TG 22:6_32:2

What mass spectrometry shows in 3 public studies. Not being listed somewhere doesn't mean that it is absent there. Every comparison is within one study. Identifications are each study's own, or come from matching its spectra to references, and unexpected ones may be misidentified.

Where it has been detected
* breast cancer cell lines (Homo sapiens) | 1 study
* EO771 cells (Mus musculus) | 1 study
* blubber (Tursiops truncatus) | 1 study

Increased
* palmitoleic acid (5 µM, 2 days) vs DMSO [mouse EO771 breast cancer cells]: 100× (n=3)